Metabolites in Peyer's patch mucus: ileum versus duodenum of Bactrian camels (HILIC negative mode)

Mucus swabbed from ileal Peyer's patches of healthy Bactrian camels is compared here with mucus from duodenal Peyer's patches. The two ends of the small intestine differ in bile acid content, digestion products and microbial load, and the terminal ileum reabsorbs bile acids. Extracts were analysed by untargeted HILIC LC-MS/MS in negative ion mode.

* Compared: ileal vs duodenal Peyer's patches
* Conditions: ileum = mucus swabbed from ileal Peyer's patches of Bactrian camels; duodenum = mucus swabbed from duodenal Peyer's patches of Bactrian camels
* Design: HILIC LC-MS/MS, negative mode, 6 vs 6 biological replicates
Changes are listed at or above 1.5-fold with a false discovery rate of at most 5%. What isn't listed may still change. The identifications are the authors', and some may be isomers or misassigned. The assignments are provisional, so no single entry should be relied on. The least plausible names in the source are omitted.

Of 114 compounds compared, 29 were higher and 28 lower in “ileum” than in “duodenum”.

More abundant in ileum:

| Molecule | Fold | q |
| --- | --- | --- |
| Argininosuccinic acid | 1300-fold | 1e-05 |
| 2-Hydroxyisobutyric acid | 55-fold | 0.001 |
| 2-Hydroxy-3-methylbutyric acid | 12-fold | 0.009 |
| Xanthosine | 8.5-fold | 0.0007 |
| N-Acetylalanine | 8.2-fold | 2e-05 |
| Indolelactic acid | 6.5-fold | 0.02 |
| N-Acetylvaline | 6.5-fold | 0.03 |
| alpha-Linolenic acid | 6.1-fold | 0.004 |
| 5-Methyluridine | 5.4-fold | 0.001 |
| Glutamic acid | 5.4-fold | 1e-05 |
| N-Acetylleucine | 5.3-fold | 0.007 |
| Tyrosine | 4.9-fold | 0.0004 |
| Thymidine | 4.8-fold | 0.008 |
| Pantothenic acid | 4.7-fold | 3e-05 |
| 2-Oxoglutaric acid | 4.5-fold | 0.0001 |
| Arachidonic acid | 3.8-fold | 0.04 |
| myo-Inositol | 3.6-fold | 0.002 |
| Hydroxyphenyllactic acid | 3.4-fold | 0.009 |
| Methionine | 3.2-fold | 0.003 |
| N-Acetylglucosamine | 3-fold | 0.003 |
| Uracil | 2.8-fold | 0.0003 |
| 3-Hydroxy-3-methylglutaric acid | 2.7-fold | 0.04 |
| Isoleucine | 2.6-fold | 0.004 |
| Isethionic acid | 2.5-fold | 0.003 |
| Threonine | 2.3-fold | 0.02 |
| Guanosine | 1.9-fold | 0.02 |
| Glutamine | 1.8-fold | 0.02 |
| Ribose | 1.7-fold | 0.006 |
| Lactic acid | 1.6-fold | 0.02 |

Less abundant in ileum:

| Compound | Fold | q |
| --- | --- | --- |
| Glycerol 3-phosphate | 220-fold | 0.002 |
| Phosphoethanolamine | 120-fold | 2e-05 |
| cAMP | 77-fold | 0.01 |
| Ala-Ala | 75-fold | 8e-06 |
| Glycodeoxycholic acid | 58-fold | 0.0001 |
| N-Acetylglucosamine 6-phosphate | 47-fold | 0.003 |
| Glucose 6-phosphate | 44-fold | 0.001 |
| Biliverdin | 43-fold | 0.002 |
| Leu-Val | 40-fold | 0.0002 |
| IMP | 39-fold | 0.004 |
| Taurocholic acid | 32-fold | 0.007 |
| Asp-Glu | 32-fold | 5e-05 |
| Ala-Val | 30-fold | 2e-05 |
| Gly-Leu | 13-fold | 0.001 |
| Taurodeoxycholic acid | 11-fold | 0.003 |
| Taurochenodeoxycholic acid | 10-fold | 0.02 |
| UMP | 9.2-fold | 0.0001 |
| S-Adenosylhomocysteine | 8.5-fold | 0.02 |
| Ribulose 5-phosphate | 8.4-fold | 0.001 |
| Sebacic acid | 8.2-fold | 0.0002 |
| Adenine | 7.1-fold | 0.0002 |
| Hypotaurine | 4.1-fold | 0.02 |
| 2-Methylcitric acid | 3-fold | 0.003 |
| CMP | 3-fold | 0.01 |
| Deoxycholic acid | 2.9-fold | 0.04 |
| N-Glycolylneuraminic acid | 2.5-fold | 0.03 |
| Succinic acid | 2.2-fold | 0.007 |
| Cysteic acid | 2.1-fold | 0.04 |

Conjugated bile acids (taurocholic, taurodeoxycholic, taurochenodeoxycholic and glycodeoxycholic acid) and short dipeptides are lower in ileal mucus. Free amino acids and bacterial products such as indolelactic acid and 2-hydroxyisobutyric acid are higher.